## Methyl gallate

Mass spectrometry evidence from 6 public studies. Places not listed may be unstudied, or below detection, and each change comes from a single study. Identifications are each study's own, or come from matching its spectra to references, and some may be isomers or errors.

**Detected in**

* leaf (Camellia sinensis) — 3 studies
* root (Fragaria x ananassa) — 1 study
* root (Paeonia lactiflora) — 1 study
* berry (Vitis vinifera) — 1 study

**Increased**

* fourth vs first sampling (60 days later), monocropping [roots of Paeonia lactiflora (white peony) plants]: 2.4x (n=3)